# Met-His

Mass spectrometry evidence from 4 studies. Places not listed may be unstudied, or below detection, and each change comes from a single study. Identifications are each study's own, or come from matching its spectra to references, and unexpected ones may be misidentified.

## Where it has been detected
* intestine (Ctenopharyngodon idella): 1 study
* intestine (Eleutheronema tetradactylum): 1 study
* colon contents (Mus musculus): 1 study
* cultured cells (Staphylococcus aureus): 1 study